Metabolites in conditioned MRS medium of Limosilactobacillus fermentum M5e (negative-ion LC-MS)

Limosilactobacillus fermentum M5e is a lactic acid bacterium isolated from human faeces and studied for its ability to degrade uric acid. It was grown anaerobically in MRS broth for 48 hours, and the cell-free culture medium was surveyed by untargeted liquid chromatography–mass spectrometry. The medium holds both leftover broth ingredients, such as sugars, peptides and yeast or meat extract components, and compounds released or transformed by the bacteria.

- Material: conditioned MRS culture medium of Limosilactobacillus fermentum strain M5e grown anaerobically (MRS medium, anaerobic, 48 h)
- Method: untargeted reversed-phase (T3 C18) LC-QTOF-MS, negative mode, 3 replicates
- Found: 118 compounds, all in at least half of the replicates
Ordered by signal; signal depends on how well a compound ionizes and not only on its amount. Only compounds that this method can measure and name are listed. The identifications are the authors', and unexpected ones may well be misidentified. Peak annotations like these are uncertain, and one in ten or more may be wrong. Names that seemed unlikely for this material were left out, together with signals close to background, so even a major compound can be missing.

- Succinic acid
- Phenyllactic acid
- Palmitic acid
- FA 18:2
- Pyroglutamic acid
- UMP
- Arabinose
- Indolelactic acid
- Malic acid
- 2-Hydroxy-3-methylbutyric acid
- Hydroxyphenyllactic acid
- Val-Thr
- Lauric acid
- Xanthine
- Glucose
- 2-Hydroxybutyric acid
- Lactic acid
- Cyclo(Pro-Tyr)
- Fructose 6-phosphate
- Val-Ala
- Pantothenic acid
- Glu-Thr
- AMP
- Glucose 6-phosphate
- Glu-Leu
- Maltose
- Hypoxanthine
- Asparagine
- Citric acid
- Pro-Asp
- Glycerol 3-phosphate
- FA 16:1
- N-Acetylglutamic acid
- Asp-Leu
- Serine
- Ribulose 5-phosphate
- Citramalic acid
- Lys-Gly
- Adenine
- His-Ala
- Pro-Gly
- 3-Ureidopropionic acid
- 4-Hydroxybenzoic acid
- N-Acetylalanine
- Cytidine
- Xanthosine 5'-monophosphate
- ADP-ribose
- Ala-Glu
- Citrulline
- Leu-Asp
- Val-Val
- Indole-3-carboxaldehyde
- Pseudouridine
- Phenylacetic acid
- dTMP
- gamma-Glu-Gln
- Asp-Val
- N-Acetylglucosamine 1-phosphate
- Asn-Asp
- 6-Phosphogluconic acid
- Val-Gly
- IMP
- Dihydroorotic acid
- Gln-Gln
- Trp-Gly
- Glu-Val
- 2-Isopropylmalic acid
- Glucosamine 6-phosphate
- Phosphoethanolamine
- Asn-Pro
- dCMP
- Asp-Glu
- Val-Gln
- N-Acetylglucosamine
- UDP-N-acetylgalactosamine
- Asn-Glu
- 4-Hydroxyphenylacetic acid
- Val-His
- Fructose 1,6-bisphosphate
- Uridine
- Ile-Val
- Ile-His
- Asn-Ile
- Lys-Ala
- 10-Hydroxystearic acid
- Carbamoylaspartic acid
- Sedoheptulose 7-phosphate
- Gly-Gln
- Allantoin
- Stearic acid
- Asn-Lys
- Ala-Asn
- Ser-Ala
- Val-Lys
- Asn-Phe
- Ile-Ala
- Asn-Val
- Pro-Trp
- Asn-Gln
- 5-Hydroxyisouric acid
- Gln-Asn
- Ala-Ser
- Myristic acid
- Maltotriose
- Asn-Gly
- Biotin
- 2-Oxoglutaric acid
- Phosphoserine
- Arg-Pro
- Arg-Val
- Thr-Pro
- Riboflavin
- Isocitric acid
- UDP-glucose
- Met-Asp
- Gly-Gly
- Glycine
- cis-Aconitic acid

Succinic acid heads the list, and several aromatic lactic acids are prominent: phenyllactic, indolelactic and hydroxyphenyllactic acid. These are typical fermentation products of lactobacilli from phenylalanine, tryptophan and tyrosine. Intensities reflect ionization efficiency as well as amount, so ranks between different compounds are only a rough guide.